N-Phenylacetylphenylalanine

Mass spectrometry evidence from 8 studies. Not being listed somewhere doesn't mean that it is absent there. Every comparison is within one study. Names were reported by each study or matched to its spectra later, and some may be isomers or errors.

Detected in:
feces (Homo sapiens)  3 studies
urine (Homo sapiens)  2 studies
feces (Felis catus)  1 study
colon contents (Mus musculus)  1 study

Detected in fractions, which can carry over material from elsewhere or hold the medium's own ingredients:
cultured cells, culture medium (Clostridioides difficile)  1 study